Oxidized lipids and free polyunsaturated fatty acids in plasma of sepsis-associated acute kidney injury survivors at the start of CRRT (Homo sapiens)

Blood plasma was taken from critically ill adults with sepsis-associated acute kidney injury at the moment continuous renal replacement therapy (CRRT) began, and these are the patients who later left intensive care alive. A targeted panel quantified free polyunsaturated fatty acids and the oxidized lipids (oxylipins) that cyclooxygenases, lipoxygenases and cytochrome P450 enzymes make from them. CYP450 epoxygenases turn arachidonic and linoleic acid into epoxides (EETs, EpOMEs), which soluble epoxide hydrolase converts into diols (DiHETrEs, DiHOMEs).

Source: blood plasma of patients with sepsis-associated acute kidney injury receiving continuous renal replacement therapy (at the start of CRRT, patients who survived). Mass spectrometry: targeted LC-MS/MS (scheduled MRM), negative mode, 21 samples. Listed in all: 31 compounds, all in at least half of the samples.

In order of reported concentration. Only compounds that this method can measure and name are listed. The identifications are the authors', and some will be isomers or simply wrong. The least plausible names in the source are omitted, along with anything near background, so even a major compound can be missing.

rank,molecule
1,alpha-Linolenic acid
2,Arachidonic acid
3,Docosahexaenoic acid
4,Dihomo-gamma-linolenic acid
5,gamma-Linolenic acid
6,EPA
7,"12,13-EpOME"
8,8-iso-PGF2alpha
9,"9,10-EpOME"
10,17-HDoHE
11,9-HODE
12,13-HODE
13,"9,10-DiHOME"
14,14-HDHA
15,"11,12-EET"
16,6-keto-Prostaglandin F1alpha
17,"14,15-EET"
18,5-HETE
19,"12,13-DiHOME"
20,15-HETE
21,12-HETE
22,11-HETE
23,"9,12,13-TriHOME"
24,9-OxoODE
25,"9,10,13-TriHOME"
26,"19,20-DiHDPA"
27,20-HETE
28,"14,15-DiHETrE"
29,"11,12-DiHETrE"
30,13-OxoODE
31,12-HEPE

The free parent fatty acids (alpha-linolenic, arachidonic, docosahexaenoic, dihomo-gamma-linolenic and gamma-linolenic acid, and EPA) rank far above any of their oxidation products. Among the oxylipins, the linoleic-acid epoxide 12,13-EpOME leads, followed by the isoprostane 8-iso-PGF2alpha and 9,10-EpOME. Each epoxide outranks its own diol (for example 12,13-EpOME over 12,13-DiHOME, and 14,15-EET over 14,15-DiHETrE).